Small molecules in urine of healthy first-degree relatives of people with Crohn's disease [1-345 of 691]

Urine was collected from healthy relatives of people with Crohn's disease, who were enrolled in a prospective cohort. The cohort aims to identify host and microbial features that precede the disease. The samples were profiled by untargeted liquid chromatography–tandem mass spectrometry with library matching to authentic standards.

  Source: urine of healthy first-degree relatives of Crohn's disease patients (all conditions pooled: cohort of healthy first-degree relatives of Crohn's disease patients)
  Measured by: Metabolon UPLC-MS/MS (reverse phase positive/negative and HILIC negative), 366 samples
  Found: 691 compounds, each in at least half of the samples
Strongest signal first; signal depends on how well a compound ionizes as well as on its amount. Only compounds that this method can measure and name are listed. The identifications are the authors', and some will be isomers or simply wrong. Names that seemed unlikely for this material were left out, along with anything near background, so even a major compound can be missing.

Creatinine; Erythronic acid (tentative); Hippuric acid; Stachydrine; Phosphate; p-Cresol sulfate; N,N,N-Trimethyl-alanylproline betaine; Threonic acid; Creatine; Gluconic acid; Citric acid; Glutamine; ADMA or SDMA; Sulfate (tentative); 2,3-Dihydroxybutyric acid; Betaine; 3-Hydroxy-3-methylglutaric acid; Arabonic acid or Xylonic acid; Trimethylamine N-oxide; Phenylacetylglutamine; Carnitine; Ribonic acid; Trigonelline; Choline; Gulonic acid (tentative); Indoxyl sulfate; Uric acid; Mannonic acid (tentative).
CAR 2:0; Serine; N6,N6,N6-Trimethyllysine; Phenol sulfate; Glycine; Succinic acid; Lyxonic acid; Ethylmalonic acid; Alanine; Isocitric acid; Phenylalanine; Ascorbic acid 2-sulfate; CAR 4:0; Catechol sulfate; 1-Methylnicotinamide; Threonine; N6,N6-Dimethyllysine; Galactonic acid; Dimethylglycine; N-Acetylisoputreanine; 5-Aminovaleric acid betaine; Lysine; 2-Oxoglutaric acid; Tryptophan; Pi-Methylimidazoleacetic acid; 4-Pyridoxic acid; 3-Aminoisobutyric acid; 2-Oxoglutaramic acid (tentative).
2-Piperidone; Glucuronic acid; Asparagine; Kynurenic acid; Leucine; Methylmalonic acid; Pseudouridine; Glyceric acid; Mannitol or Sorbitol; Valine; 3-Methylglutaconic acid; 2-Isopropylmalic acid; N-Acetylputrescine; Piperidine; 3-Hydroxyhippuric acid; Pentonic acid (tentative); Quinic acid; Tyrosine; 4-Acetamidobutanoic acid; Lactic acid; 2-Hydroxybutyric acid or 2-Hydroxyisobutyric acid; Pyroglutamic acid; Hypoxanthine; 4-Guanidinobutanoic acid; 4-Methylcatechol sulfate; 3,4-Dihydroxybutyric acid; 4-Hydroxyhippuric acid; Imidazolelactic acid.
Urea; Theobromine; Erythritol; 1,2,3-Benzenetriol sulfate; Isoleucine; Maleic acid; Pantothenic acid; Orotic acid; Arabitol or Xylitol; Methylsuccinic acid; Histidine; Guaiacol sulfate; 3-Hydroxystachydrine (tentative); N1-Methyl-2-pyridone-5-carboxamide; N2-Acetyl-N6,N6-dimethyllysine; Picolinoylglycine; 3-Hydroxyisovalerylcarnitine; Carnosine; 2,3-Dihydroxyisovaleric acid; 3-Hydroxyisobutyric acid; Urocanic acid; N1-Acetylspermidine or N8-Acetylspermidine; 2-Keto-3-deoxygluconic acid; Allantoin; N-Acetylthreonine; Proline; 5-Acetylamino-6-amino-3-methyluracil; Hydroxyasparagine (tentative).
Salicyluric acid; Arginine; Citraconic acid or Glutaconic acid; Isocitric lactone; Cinnamoylglycine; Orotidine; Fructoselysine; 3-Methylhistidine; Glucose; O-Sulfotyrosine; 2-Furoylglycine; N,N-Dimethylalanine; p-Cresol glucuronide (tentative); 3-Methylxanthine; N-Acetylserine; alpha-Amino-epsilon-caprolactam; N-Acetylglucosamine or N-Acetylgalactosamine; CAR 3:0; 5-Acetylamino-6-formylamino-3-methyluracil; Homostachydrine (tentative); Hydroxytrimethyllysine (tentative); CAR 5:0;DC; CAR 5:0; Decadienedioic acid (tentative); N2,N2-Dimethylguanosine; 2-Hydroxyphenylacetic acid; 2-Oxoarginine (tentative); Guanidoacetic acid.
Vanilloylglycine; Xanthine; 3-Amino-2-piperidone; 3-Hydroxyadipic acid; 2-Hydroxy-3-methylbutyric acid; Dihydrouridine; gamma-Carboxyglutamic acid; 3-Hydroxyisovaleric acid; 5-Methylthioribose (tentative); Pro-Hyp; N-Acetylcarnosine; Caffeic acid sulfate; 3-Methylglutarylcarnitine; 1-Methyl-4-imidazoleacetic acid; Tiglylcarnitine; 3-Hydroxypyridine sulfate; Argininic acid (tentative); S-Methylcysteine sulfoxide; Vanillylmandelic acid; N-Acetylneuraminic acid; Sedoheptulose; 3-Methoxycatechol sulfate; N2-Acetyl-N6-methyllysine; Glutamic acid; gamma-Glu-Val; 2-Acetamidophenol sulfate; Sucrose; Androsterone glucuronide.
2-Keto-gluconic acid; Isovalerylglycine; Fucose; 1-Methylinosine; Imidazolepropionic acid; 3-Hydroxybutyrylglycine (tentative); N-Methylproline; N-Acetylglutamine; N-Acetylasparagine; Leu-Hyp (tentative); N6-Methyllysine; Fructose; CAR 11:1; Galactosylhydroxylysine; N-Acetyltaurine; Succinoyltaurine; 2-Aminophenol sulfate; CAR 6:0;DC; Succinylcarnitine; N-Methylpipecolic acid; N-Acetylaspartic acid; N-Methylhydroxyproline (tentative); Levulinoylcarnitine; Vanillic alcohol sulfate; Lanthionine; 3-Hydroxy-2-ethylpropionic acid; cis-Urocanic acid; Quinolinic acid.
N2,N5-Diacetylornithine; Furaneol sulfate; N,N-Dimethyl-5-aminovaleric acid; N-Acetylpyrraline; N6-Carboxymethyllysine; 4-(Methylamino)butanoic acid; 3-Methyladipic acid; 3-Methylglutaric acid or 2-Methylglutaric acid; Phenylacetylglutamic acid; N-Acetylglutamic acid; Suberic acid; 4-Acetylcatechol sulfate; Hexanoylglutamine; 1-Methylxanthine; N-Acetylalliin; Taurine; S-Sulfocysteine; scyllo-Inositol; 3-Hydroxysebacic acid; Tiglylglycine; beta-Citrylglutamic acid; Cysteine; 2-Hydroxydecanedioic acid; N1,N8-Diacetylspermidine (tentative); Arabinose; 1,7-Dimethyluric acid; beta-Alanine; 1-Ribosylimidazoleacetic acid (tentative).
myo-Inositol; 4-Hydroxyphenylacetic acid; Glycolic acid; 7-Methylguanine; Ribitol; Ornithine; Indoleacetyl glutamine; CAR 7:0; Ferulic acid 4-sulfate; Hypaphorine; Ferulylglycine; N6-Acetyllysine; Phe-Hyp (tentative); 4-Vinylphenol sulfate; Azelaic acid; 6-Hydroxyindole sulfate; Etiocholanolone glucuronide; 2-Hydroxyadipic acid; Adipic acid; Pimeloylcarnitine or 3-Methyladipoylcarnitine; Acesulfame; 5-Hydroxylysine; 5'-Methylthioadenosine; 4-Ureidobutyric acid; 5-Aminopentanoic acid; N6-(1-Carboxyethyl)lysine; Pimelic acid; 3-Methylcatechol sulfate.
4-Ethylcatechol sulfate; 4-Hydroxyphenylacetoylcarnitine; Uracil; 7-Methylxanthine; Maltol sulfate; Indolepropionylglycine; N-Acetylhistidine; gamma-CEHC glucuronide (tentative); 3-Hydroxy-2-methylpyridine sulfate; Formiminoglutamic acid; 1-Carboxyethylvaline; 3-S-Cysteinyl-2-methylpropanoic acid (tentative); CAR 4:0;DC; Xylose; 3-Hydroxyanthranilic acid; C-Glycosyltryptophan; 2-Methoxyresorcinol sulfate; Lactose; Kynurenine; N-Acetylglucosaminylasparagine; Fucitol; Androstenediol disulfate; Ectoine; Dihydrocaffeic acid sulfate; 11beta-Hydroxyandrosterone 3-glucuronide; Carbamoylaspartic acid; Cortolone glucuronide; Hydroquinone sulfate.
gamma-Glu-Ile (tentative); N4-Acetylcytidine; CAR 6:0;OH; Picolinic acid; Methylguanidine; Pregnenetriol disulfate (tentative); trans-2-Hexenoylglycine; 4-Hydroxyphenylacetylglutamine; 2'-O-Methylcytidine; Glycerol 3-phosphate; 1-Methyluric acid; 2,3-Dihydroxy-3-methylvaleric acid; N-Acetylcitrulline; Isobutyrylglycine; 2-Aminoadipic acid; N-Acetylarginine; Hydantoin-5-propionic acid; Methionine sulfone; Homovanillic acid; 1-Methylhistamine; N-Acetylproline; N-Acetylaspartylglutamic acid; Eugenol sulfate; Methionine sulfoxide; Pro-Gly; Glutaric acid; Tyramine; Tricarballylic acid.
N-Acetylvaline; Imidazoleacetic acid; Pyrraline; N2-Acetyllysine; Cystine; Indole-3-acetic acid; Xanthopterin; CAR 8:0;DC; Phosphocholine; Levoglucosan; Oxalic acid; 3-(3-Hydroxyphenyl)propionic acid sulfate; 1-Methyladenosine; Methylsuccinoylcarnitine; 4-Hydroxyphenyllactic acid; 3-Hydroxyhippuric acid sulfate; Deoxycarnitine; N-Acetylisoleucine; Gentisic acid; N-Acetylcadaverine; Itaconic acid; S-Adenosylmethionine; gamma-Glu-Thr; Homoarginine; 4-Allylpyrocatechol sulfate; 1-Methylhistidine; Ile-Hyp (tentative); CAR 4:0;OH.
5-Hydroxyhexanoic acid; 3-Ureidopropionic acid; 3,4-Dihydroxyphenylacetic acid sulfate; Pantoic acid; Adenosine; 3-Hydroxypropionic acid; N-Acetylhomocitrulline; 16alpha-Hydroxy-DHEA 3-sulfate; Glycerophosphoglycerol.

Creatinine leads, as is usual for urine, followed by erythronic acid, hippuric acid and stachydrine. Many of the top compounds are host–microbe co-metabolites: hippuric acid, p-cresol sulfate, phenylacetylglutamine and indoxyl sulfate all come from bacterial breakdown of dietary compounds or aromatic amino acids, which the host then conjugates. Diet-derived betaines such as stachydrine and trigonelline are also prominent.